# 1-O-Caffeoylglucose

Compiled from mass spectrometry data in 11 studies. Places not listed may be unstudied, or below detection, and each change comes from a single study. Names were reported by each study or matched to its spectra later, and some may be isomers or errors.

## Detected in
* flower (Dendrobium officinale)	1 study
* root (Fragaria x ananassa)	1 study
* leaf (Kandelia obovata)	1 study
* flower bud (Malus domestica)	1 study
* root (Medicago sativa)	1 study
* seedling shoot (Oryza sativa)	1 study
* callus (Rhododendron bailiense)	1 study
* leaf (Solanum lycopersicum)	1 study
* leaf (Triticum aestivum)	1 study

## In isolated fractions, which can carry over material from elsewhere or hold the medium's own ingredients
* flower, culture medium (Dendrobium officinale)	1 study

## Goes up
* 1 d rewatering after drought vs drought, cultivar WL168 — roots of alfalfa (Medicago sativa) seedlings — 1.8× (n=6)

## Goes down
* 90 vs 30 days after pollination — embryos of developing Juglans mandshurica fruit — 2× (n=3)
* 7 d drought vs well watered, cultivar WL168 — roots of alfalfa (Medicago sativa) seedlings — 1.8× (n=6)
* drought-resistant WL168 vs drought-sensitive Ganon 3, both after 7 d drought — roots of alfalfa (Medicago sativa) seedlings — 1.7× (n=6)

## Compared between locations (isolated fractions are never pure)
* root tip vs leaf, control plants — Solanum lycopersicum — 13× lower (n=6)